Root metabolite differences between Prunus mume and peach rootstocks grafted with P. mume 'Longyan' (positive-ion LC-MS)

Japanese apricot 'Longyan' scions were grafted onto a dwarfing P. mume rootstock or onto a peach (P. persica) rootstock. Root graft interfaces were collected 125 days later and compared by untargeted positive-ion LC-MS to look for metabolic correlates of the dwarfing effect.

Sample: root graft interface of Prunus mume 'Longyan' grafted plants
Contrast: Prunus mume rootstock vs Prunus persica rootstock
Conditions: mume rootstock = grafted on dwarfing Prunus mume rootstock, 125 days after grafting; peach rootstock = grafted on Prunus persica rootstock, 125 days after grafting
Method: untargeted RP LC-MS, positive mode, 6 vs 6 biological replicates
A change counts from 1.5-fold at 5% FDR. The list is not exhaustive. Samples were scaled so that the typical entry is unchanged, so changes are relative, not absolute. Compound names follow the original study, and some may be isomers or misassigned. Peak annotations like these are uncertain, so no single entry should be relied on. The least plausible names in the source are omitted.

Of 62 compounds compared, 10 were higher and 12 lower in “mume rootstock” than in “peach rootstock”.

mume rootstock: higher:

| molecule | factor | same direction in | q |
| --- | --- | --- | --- |
| 5'-Methylthioadenosine | 5.1× | 6/6 | 4e-05 |
| LPC 18:3 | 3.8× | 6/6 | 0.03 |
| Glycerophosphocholine | 3.7× | 5/6 | 0.009 |
| LPC 18:2 | 3.3× | 6/6 | 0.02 |
| Asp-Pro | 2.8× | 6/6 | 0.01 |
| Val-Pro | 2.7× | 6/6 | 0.002 |
| Glu-Glu | 2.4× | 6/6 | 0.02 |
| LPE 18:2 | 2.2× | 6/6 | 0.04 |
| alpha-Linolenic acid | 2.2× | 6/6 | 0.004 |
| Leu-Pro | 2.1× | 6/6 | 0.05 |

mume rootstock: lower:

| name | factor | same direction in | q |
| --- | --- | --- | --- |
| Kaempferol 3-O-rutinoside | 66× | 6/6 | 6e-10 |
| Naringenin 7-O-glucoside | 19× | 6/6 | 6e-05 |
| Glucose 1-phosphate | 15× | 6/6 | 4e-05 |
| Naringenin | 5.5× | 6/6 | 4e-05 |
| Vanillic acid | 4.4× | 6/6 | 0.005 |
| Histidine | 4× | 6/6 | 0.01 |
| Gln-Gln | 3.7× | 6/6 | 0.003 |
| Syringic acid | 3.5× | 5/6 | 0.05 |
| Palmitoleic acid | 3.4× | 6/6 | 0.02 |
| Asparagine | 2.8× | 6/6 | 0.007 |
| Tryptophan | 2.3× | 6/6 | 0.02 |
| Diosmetin | 1.8× | 6/6 | 0.01 |

Because each rootstock is a different species, these differences reflect the genotype of the roots and not only the graft combination. Flavonoids are lower in mume rootstock roots, notably kaempferol 3-O-rutinoside, naringenin 7-O-glucoside (prunin) and naringenin. Lysophosphatidylcholines, glycerophosphocholine and 5'-methylthioadenosine are higher.